== Metabolites identified in Limoniastrum monopetalum aerial parts by positive-mode LC-MS/MS ==

Limoniastrum monopetalum is a salt-tolerant shrub of the sea-lavender family (Plumbaginaceae) that grows in coastal saline habitats and is used in folk medicine. Leaves and stems were rinsed, shade-dried, powdered and extracted by sonication. The extract was analysed by reverse-phase liquid chromatography with high-resolution tandem mass spectrometry in positive ion mode. Compounds were named by matching their spectra against public spectral libraries.

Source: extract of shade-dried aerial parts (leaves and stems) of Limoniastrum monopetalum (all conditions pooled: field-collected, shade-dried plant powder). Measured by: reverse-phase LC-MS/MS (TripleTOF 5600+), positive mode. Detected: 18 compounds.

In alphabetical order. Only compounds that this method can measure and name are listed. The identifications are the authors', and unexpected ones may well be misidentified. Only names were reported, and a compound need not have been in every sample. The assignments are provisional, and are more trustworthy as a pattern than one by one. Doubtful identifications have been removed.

• Alanine
• Apigenin
• Ethanolamine
• Ferulic acid
• GABA
• Glutamic acid
• Inosine
• Isoleucine
• Leucine
• Methionine
• Nicotinic acid
• Oleic acid
• Pantothenic acid
• Pipecolic acid
• Pyridoxal
• Pyroglutamic acid
• Stachydrine
• Xanthine

Most names are primary metabolites: amino acids and their derivatives such as GABA, pipecolic acid and pyroglutamic acid, vitamin-related compounds (nicotinic acid, pantothenic acid, pyridoxal), and purines. Stachydrine (proline betaine) is a compatible solute known from salt-tolerant plants. Phenolics named include apigenin and ferulic acid, and the identifications rest on library matching without amounts.